**Metabolites changed by fermentation: lyophilized yogurt compared with cow's milk**

Yogurt is made by fermenting milk with lactic acid bacteria such as Streptococcus thermophilus and Lactobacillus species. These bacteria convert lactose to lactic acid and break down milk proteins and other compounds. Lyophilized yogurt and lyophilized milk from separate productions were compared by untargeted LC-MS/MS.

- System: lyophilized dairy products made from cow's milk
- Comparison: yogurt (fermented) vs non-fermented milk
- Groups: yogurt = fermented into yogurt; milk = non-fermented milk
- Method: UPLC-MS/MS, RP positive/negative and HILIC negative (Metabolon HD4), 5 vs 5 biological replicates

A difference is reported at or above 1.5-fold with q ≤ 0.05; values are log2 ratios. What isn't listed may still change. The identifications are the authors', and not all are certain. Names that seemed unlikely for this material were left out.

Of 241 compounds compared, 73 were higher and 37 lower in “yogurt” than in “milk”.

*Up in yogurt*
- Lactic acid; +8.1
- 2-Hydroxy-3-methylbutyric acid; +8.0
- 2-Isopropylmalic acid; +7.1
- 4-Hydroxyphenyllactic acid; +6.7
- N-Acetylglutamic acid; +4.4
- Glucose; +4.3
- N-Acetylserine; +4.2
- Histidine; +4.1
- 2-Hydroxybutyric acid or 2-Hydroxyisobutyric acid; +3.9
- AICAR; +3.2
- N-Formylmethionine; +3.2
- Galactitol; +2.9
- Pyruvic acid; +2.9
- N-Acetylthreonine; +2.8
- Proline; +2.5
- N-Acetylalanine; +2.5
- Succinic acid; +2.4
- Ketoleucine; +2.3
- Asparagine; +2.1
- Glutamine; +2.0
- Galactonic acid; +1.8
- Phenylalanine; +1.8
- Lysine; +1.8
- Adenosine; +1.6
- 2-Hydroxyadipic acid; +1.6
- Glucuronic acid; +1.4
- 3-Hydroxydecanoic acid; +1.4
- Serine; +1.3
- Alanine; +1.3
- 4-Hydroxyphenylpyruvic acid; +1.3
- N-Acetylmethionine; +1.3
- Uracil; +1.3
- Ornithine; +1.3
- Acetylglycine; +1.2
- 2-Hydroxyglutaric acid; +1.2
- Tryptophan; +1.1
- 2-Oxoglutaric acid; +1.1
- Methylmalonic acid; +0.8
- 3-Methyl-2-oxovaleric acid; +0.8
- Orotidine; +0.7
- Carbamoylaspartic acid; +0.6
- Glycerophosphoglycerol; +0.6
- Hypotaurine; +0.6
- 3-Ureidopropionic acid; +0.6
- Leucine; +0.6
- Glycerol; +0.6

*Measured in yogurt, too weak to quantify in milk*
- Indolelactic acid; 5/5 replicates
- 5-Aminoimidazole-4-carboxamide; 5/5 replicates
- Hypoxanthine; 5/5 replicates
- Ala-Ala; 5/5 replicates
- Galactosylglycerol (tentative); 5/5 replicates
- Imidazolelactic acid; 5/5 replicates
- DGDG 16:0_18:2 (tentative); 5/5 replicates
- Pro-Pro; 5/5 replicates
- N-Acetylhistidine; 5/5 replicates
- Guanine; 5/5 replicates
- 1-Carboxyethylvaline; 5/5 replicates
- Nicotinamide riboside; 5/5 replicates
- 1-Carboxyethylphenylalanine; 5/5 replicates
- 1-Methyladenine; 5/5 replicates
- 1-Carboxyethyltyrosine; 5/5 replicates
- N-Acetylglutamine; 5/5 replicates
- Cytosine; 5/5 replicates
- N-Acetylaspartic acid; 5/5 replicates
- Phe-Phe; 5/5 replicates
- N2-Acetyllysine; 5/5 replicates
- Imidazoleacetic acid; 5/5 replicates
- 1-Carboxyethylleucine; 5/5 replicates
- 7-Hydroxycholesterol; 5/5 replicates
- 2,3-Dihydroxy-2-methylbutanoic acid; 5/5 replicates
- Val-Leu; 5/5 replicates
- Leu-Leu; 5/5 replicates
- Ile-Leu or Leu-Ile; 5/5 replicates

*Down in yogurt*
- Hippuric acid; -10.7
- Cytidine; -4.9
- Uridine; -4.4
- Nicotinamide; -4.1
- Citrulline; -3.9
- Glutamic acid; -3.3
- Allantoic acid; -3.0
- 3-Hydroxyhippuric acid; -2.8
- Urea; -2.4
- Thymidine; -2.3
- Glucose 6-phosphate; -2.3
- Inosine; -2.1
- Isocitric lactone; -2.0
- Glycine; -1.7
- Citric acid; -1.4
- beta-Citrylglutamic acid; -1.4
- 3-Hydroxybutyric acid; -1.1
- Galactose 1-phosphate; -1.1
- alpha-Tocopherol; -1.0
- Cinnamoylglycine; -1.0
- Pyroglutamic acid; -1.0
- 4-Hydroxyhippuric acid; -0.9
- Propionylglycine; -0.9
- Sulfate (tentative); -0.9
- Arabonic acid or Xylonic acid; -0.9
- Gluconic acid; -0.9
- 2-Furoylglycine; -0.8
- Malic acid; -0.8

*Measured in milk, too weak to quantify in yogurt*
- Fructose; 5/5 replicates
- Caproic acid; 5/5 replicates
- Caprylic acid; 5/5 replicates
- Deoxycytidine; 5/5 replicates
- 5'-Methylthioadenosine; 5/5 replicates
- CMP; 5/5 replicates
- 3-Hydroxyisovaleric acid; 5/5 replicates
- Deoxyuridine; 5/5 replicates
- Biliverdin; 5/5 replicates

Among compounds detected in both products, lactic acid rises most, together with the branched-chain hydroxy acid 2-hydroxy-3-methylbutyric acid and 4-hydroxyphenyllactic acid. The latter two are hydroxy acids that lactic acid bacteria form by reducing keto acids from amino acid breakdown. Many free amino acids, N-acetyl amino acids and dipeptides also increase, in line with proteolysis by the starter cultures, although glutamic acid and glycine fall. Hippuric acid and nucleosides such as cytidine, uridine and inosine drop sharply, as expected if the bacteria consume them.